== Liver metabolites of juvenile fourfinger threadfin (Eleutheronema tetradactylum) at 28 °C, HILIC positive-ion mode ==

Juvenile fourfinger threadfin, an economically important warm-water fish, were held at 28 °C after laboratory acclimation. Liver from these control fish, sampled before any cold exposure, was snap-frozen and extracted with methanol/acetonitrile. Untargeted hydrophilic-interaction LC-MS in positive-ion mode then detected the polar metabolites and lipids.

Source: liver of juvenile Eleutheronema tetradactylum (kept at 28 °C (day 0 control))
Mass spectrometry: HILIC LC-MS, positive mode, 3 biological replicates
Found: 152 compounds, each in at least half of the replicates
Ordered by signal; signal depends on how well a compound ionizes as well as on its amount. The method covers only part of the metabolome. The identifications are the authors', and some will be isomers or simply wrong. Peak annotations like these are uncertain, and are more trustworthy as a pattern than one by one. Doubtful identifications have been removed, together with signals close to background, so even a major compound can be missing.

Glycerophosphocholine
PC 16:0_22:6
Nicotinamide
Adenine
Phosphocholine
Hypoxanthine
Carnitine
Creatine
His-Leu
LPC 18:2
LPC 18:0
Proline
Arg-Ala
Phenylalanine
Histidine
Lys-Val
Choline
Pro-Phe
PE 16:0_22:6
Ala-Lys
Pro-Ile
CAR 2:0
Ala-Pro
Arginine
LPC O-16:0
Glutamic acid
CAR 4:0
5'-Methylthioadenosine
Betaine
PC P-18:0/22:6
PE P-18:0/22:6
Methionine
Lys-Leu
Pro-Thr
SM 34:1;O2
PC 16:0_18:1
Leu-Phe
LPE 18:0
Nicotinic acid
LPE 18:1
Threonine
LPC 17:0
Arg-Gln
Lys-Thr
Glutamine
Ser-Ile
Arg-Glu
S-Adenosylhomocysteine
AMP
Lys-Gln
His-Glu
Pantothenic acid
dAMP
Ile-Ala
PE 18:0_22:6
Pro-Met
Creatinine
Val-Val
Gly-Lys
Pro-Ser
Alanine
Leu-Leu
Pro-Arg
Anserine
PE 18:0_18:1
Pro-Asn
Pro-Pro
Adenosine
Val-Glu
ADMA
Phe-Gly
Pro-Leu
Cytidine
CAR 16:0
PC 16:0_18:2
PC O-16:0/20:5
CAR 18:1
Trimethylamine N-oxide
His-Ile
Urea
Aspartic acid
Kynurenine
His-Val
Gln-Glu
Pro-Asp
Val-Ser
NAD+
Val-Tyr
PE 18:1_18:1
Ala-Gln
His-Gln
CAR 3:0
Ser-Thr
CDP-choline
Riboflavin
CAR 14:0
Phe-Ala
Asn-Arg
Lys-Pro
Glutathione disulfide
Glutarylcarnitine
Pipecolic acid
PE O-18:1_20:4
Deoxyinosine
His-Gly
Tyr-Gly
CAR 18:2
Met-Gln
Glutathione
His-His
Ala-Thr
Ser-Arg
Tyrosine
Trimethylamine
Methionine sulfoxide
Thr-Thr
DG 16:0_18:1
Phe-Arg
PE 16:0_18:1
NADH
Glucose 6-phosphate
Urocanic acid
Gly-Met
Met-Glu
ADP-ribose
MG 20:4
Arg-His
Arg-Trp
Pro-Hyp
Glycerophosphoethanolamine
Arg-Tyr
Met-Ala
Ser-Asp
CAR 18:0
Lys-Phe
CMP
SM 18:1;O2/24:1
Phe-Met
Pro-Gly
Lys-Ser
Asparagine
Lys-Trp
UDP
2-Aminoadipic acid
4-Guanidinobutanoic acid
NADP+
N-Acetylalanine
CAR 8:0
Met-Gly
Thr-Glu
PI 18:0_20:4
S-Adenosylmethionine

Choline metabolism stands out near the top, with glycerophosphocholine, phosphocholine, choline and betaine, together with the docosahexaenoyl phosphatidylcholine PC 16:0_22:6. Carnitine and short-chain acylcarnitines, creatine and nicotinamide are also prominent, and trimethylamine N-oxide, an osmolyte typical of marine fish, is detected. Positive-mode intensities depend on ionization efficiency, so comparisons across compound classes are approximate.